PC 18:1_20:4

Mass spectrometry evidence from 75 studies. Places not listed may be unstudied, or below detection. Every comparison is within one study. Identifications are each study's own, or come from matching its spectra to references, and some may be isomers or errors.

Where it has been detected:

- blood serum (Homo sapiens) [5 studies]
- liver (Mus musculus) [5 studies]
- heart (Mus musculus) [3 studies]
- blood serum (Mus musculus) [3 studies]
- blood plasma (Homo sapiens) [2 studies]
- brain (Mus musculus) [2 studies]
- kidney (Mus musculus) [2 studies]
- coelomic fluid (Azumapecten farreri) [1 study]
- lung (Canis lupus familiaris) [1 study]
- lung (Canis lupus familiaris with Toxocara canis) [1 study]
- blood serum (Capra hircus) [1 study]
- blood plasma (Gallus gallus) [1 study]
- cecal contents (Gallus gallus) [1 study]
- blood serum (Gallus gallus) [1 study]
- HCT116 cells (Homo sapiens) [1 study]
- bronchoalveolar lavage fluid (Homo sapiens with Mycoplasma pneumoniae) [1 study]
- iPSC-derived brain organoids (Homo sapiens) [1 study]
- colorectal tumor (Homo sapiens) [1 study]
- platelets (Homo sapiens) [1 study]
- NCI-H460 cells (Homo sapiens) [1 study]
- HEC-1-B cells (Homo sapiens) [1 study]
- breast milk (Homo sapiens) [1 study]
- N/TERT-1 cells (Homo sapiens) [1 study]
- 786-O xenograft tumor (Homo sapiens with Mus musculus) [1 study]
- cortical organoids (Homo sapiens) [1 study]
- SH-SY5Y cells (Homo sapiens) [1 study]
- gingiva (Homo sapiens) [1 study]
- meningioma (Homo sapiens) [1 study]
- HepG2 cells (Homo sapiens) [1 study]
- OVCAR-8 cells (Homo sapiens) [1 study]
- 786-O cells (Homo sapiens) [1 study]
- corpus callosum (Homo sapiens) [1 study]
- PANC-1 cells (Homo sapiens) [1 study]
- SW1990 cells (Homo sapiens) [1 study]
- breast cancer cell lines (Homo sapiens) [1 study]
- bone marrow-derived dendritic cells (Mus musculus) [1 study]
- striatum (Mus musculus) [1 study]
- EO771 cells (Mus musculus) [1 study]
- cancer-associated adipocytes (Mus musculus) [1 study]
- blood plasma (Mus musculus) [1 study]
- bone marrow-derived osteoclasts (Mus musculus) [1 study]
- frontal lobe (Mus musculus) [1 study]
- hippocampus (Mus musculus) [1 study]
- skin wound (Mus musculus) [1 study]
- spleen B cells (Mus musculus) [1 study]
- skin (Mus musculus) [1 study]
- colon (Mus musculus) [1 study]
- C2C12 cells (Mus musculus) [1 study]
- hepatocytes (Mus musculus) [1 study]
- milk (Mus musculus) [1 study]
- subcutaneous adipose tissue (Mus musculus) [1 study]
- CD8-positive T cells (Mus musculus) [1 study]
- eye (Mus musculus) [1 study]
- bone marrow-derived megakaryocytes (Mus musculus) [1 study]
- megakaryocytes (Mus musculus) [1 study]
- cerebral cortex (Mus musculus) [1 study]
- retina (Mus musculus) [1 study]
- abdominal aorta (Oryctolagus cuniculus) [1 study]
- left ventricle (Papio anubis) [1 study]
- blood serum (Rattus norvegicus) [1 study]
- brain (Rattus norvegicus) [1 study]
- cardiomyocytes (Rattus norvegicus) [1 study]
- biceps femoris muscle (Sus scrofa) [1 study]
- backfat (Sus scrofa) [1 study]
- liver (Sus scrofa) [1 study]
- ileum (Sus scrofa) [1 study]

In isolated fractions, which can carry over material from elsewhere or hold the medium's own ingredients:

- brain, synaptic vesicles (Mus musculus) [1 study]
- brain, synaptic junctions (Mus musculus) [1 study]
- brain, crude synaptosomal fraction (Rattus norvegicus) [1 study]
- brain, synaptosomes (Rattus norvegicus) [1 study]
- brain, synaptic junctions (Rattus norvegicus) [1 study]

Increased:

- pre-IBD (high-fat diet plus antibiotics) vs healthy control, in colon tissue of mice: 1.6-fold (n=6)
- high-fat diet vs normal control chow, in kidneys of 8-month-old female C57BL/6J mice: 1.7-fold (n=3)
- day 7 thrombopoietin culture vs freshly isolated day 0, in megakaryocytes from bone marrow of C57BL/6J mice: 2-fold (n=3)

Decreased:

- day 3 vs day 1 of megakaryocyte differentiation, in megakaryocytes differentiated in culture with thrombopoietin from bone marrow cells of C57BL/6J mice: 2-fold (n=3)
- middle cerebral artery occlusion stroke vs sham surgery, in brain of rats: 2.3-fold (n=6)
- 48 h activation vs naive (0 h), in splenic CD8+ T cells from 8-week-old C57BL/6J mice, cultured in vitro: 2.4-fold (n=3)
- 96 h after activation vs naive (0 h), in splenic CD8+ T cells from 8-week-old C57BL/6J mice, cultured in vitro: 3.6-fold (n=3)
- ECI2 overexpression vs negative control vector, in human HCT116 colorectal cancer cells: 1.5-fold (n=3)
- palmitate (0.25 mM, 24 h) vs untreated, in human HepG2 hepatoma cells: 1.7-fold (n=3)
- FSG67 vs DMSO vehicle, both 7 days with thrombopoietin, in megakaryocytes from bone marrow of C57BL/6J mice: 2.5-fold (n=3)